# Culture medium of Acinetobacter lwoffii with versus without human ECT1/E6E7 cervical cells for 18 hours (LC-MS, negative mode)

Acinetobacter lwoffii, a bacterium of skin and the lower genital tract, was grown for 18 hours in DMEM with 10% fetal bovine serum. In one condition it was grown together with HPV16 E6/E7-immortalized human ectocervical epithelial cells (ECT1/E6E7); in the other it was grown alone. The supernatants were compared by untargeted reverse-phase liquid chromatography–mass spectrometry.

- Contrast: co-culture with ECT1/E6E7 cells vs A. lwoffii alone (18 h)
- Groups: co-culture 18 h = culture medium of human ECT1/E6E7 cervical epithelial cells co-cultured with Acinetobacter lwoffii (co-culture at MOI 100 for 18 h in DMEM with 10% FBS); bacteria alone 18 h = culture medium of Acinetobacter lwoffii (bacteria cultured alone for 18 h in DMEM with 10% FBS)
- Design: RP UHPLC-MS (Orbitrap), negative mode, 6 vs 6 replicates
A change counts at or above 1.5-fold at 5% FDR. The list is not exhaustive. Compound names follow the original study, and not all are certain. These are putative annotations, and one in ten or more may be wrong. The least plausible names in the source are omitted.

Of 30 compounds compared, none was higher and 3 lower in “co-culture 18 h” than in “bacteria alone 18 h”.

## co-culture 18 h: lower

| molecule | fold change | q |
| --- | --- | --- |
| Thymidine | 10-fold | 1e-09 |
| Aconitic acid | 2.2-fold | 0.009 |
| PC 16:0_18:1 | 1.7-fold | 0.05 |

Thymidine is about tenfold lower when the epithelial cells are present. Medium from the epithelial cells grown alone is similarly low in thymidine, which fits uptake by the dividing human cells.